## Metabolites detected by negative-mode LC-MS in human plasma from migraine patients with patent foramen ovale and controls

This survey covers fasting plasma from adults who have migraine together with a patent foramen ovale, an atrial septal opening that permits right-to-left shunting, and from matched healthy controls. Patients provided arterial and venous samples, while controls provided venous samples. Extracts made with methanol and acetonitrile were separated by reverse-phase liquid chromatography and analysed by tandem mass spectrometry in negative ion mode. Names are reported for all samples combined.

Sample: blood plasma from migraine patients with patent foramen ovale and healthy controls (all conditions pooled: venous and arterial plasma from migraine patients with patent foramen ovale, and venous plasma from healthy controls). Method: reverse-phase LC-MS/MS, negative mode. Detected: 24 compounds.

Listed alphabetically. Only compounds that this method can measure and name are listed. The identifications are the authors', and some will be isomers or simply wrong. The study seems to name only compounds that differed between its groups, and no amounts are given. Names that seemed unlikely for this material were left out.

* 3-Hydroxybutyric acid
* Adrenic acid
* alpha-Linolenic acid
* Dehydroepiandrosterone sulfate
* FA 20:2
* FA 20:3
* FA 20:5
* FA 22:5
* Indoxyl sulfate
* Ketoleucine
* LPC 16:0
* LPC 20:3
* LPC 20:4
* LPC 20:5
* LPC 22:5
* LPC 22:6
* LPC O-16:0
* LPE 18:1
* LPE 18:2
* LPE 20:3
* LPE 20:4
* LPE 22:5
* LPE 22:6
* Pregnanolone sulfate

Most entries are lysophospholipids (lysophosphatidylcholines and lysophosphatidylethanolamines) and polyunsaturated fatty acids such as alpha-linolenic and adrenic acid. Sulfated steroids (dehydroepiandrosterone sulfate, pregnanolone sulfate) and the gut-microbial uraemic solute indoxyl sulfate also appear, as expected for anionic species. No amounts were given, so the list is not ranked.